== Uterine metabolites in 2-month-old versus newborn Jining Gray goats ==

Uterine tissue from female Jining Gray goats aged two months was compared with tissue from newborn kids a few days old. Two months is around the age at which this early-maturing breed reaches puberty. It is also a period when kids begin eating solid feed and establish a rumen and gut microbiota. Metabolites were measured by reverse-phase liquid chromatography–mass spectrometry in positive-ion mode.

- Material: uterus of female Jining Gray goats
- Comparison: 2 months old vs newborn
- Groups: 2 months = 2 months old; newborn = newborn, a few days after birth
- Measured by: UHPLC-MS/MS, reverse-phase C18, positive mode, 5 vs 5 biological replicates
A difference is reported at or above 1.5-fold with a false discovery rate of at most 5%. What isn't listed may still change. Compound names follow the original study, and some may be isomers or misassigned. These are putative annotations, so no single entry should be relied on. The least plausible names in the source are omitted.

Of 127 compounds tested, 7 were higher and 2 lower in “2 months” than in “newborn”.

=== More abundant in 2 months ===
- Phenylacetylglycine; 46-fold, 5/5 agree
- Indole-3-acetic acid; 44-fold, 5/5 agree
- Hippuric acid; 20-fold, 5/5 agree
- Phenylacetylglutamine; 7.9-fold, 5/5 agree
- 1-Methyladenosine; 3.4-fold, 5/5 agree
- Histamine; 3.1-fold, 5/5 agree
- gamma-Glu-Glu; 2.1-fold, 5/5 agree

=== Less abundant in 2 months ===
- CAR 10:0; 2.3-fold, 5/5 agree
- 5'-Methylthioadenosine; 1.8-fold, 5/5 agree

The largest increases are in phenylacetylglycine, indole-3-acetic acid, hippuric acid and phenylacetylglutamine. These are mainly microbial and dietary metabolites carried in the circulation, so they probably reflect the onset of solid feeding and microbial fermentation rather than changes made by uterine cells. Decanoylcarnitine is lower at two months, consistent with less dietary capric acid once milk intake declines.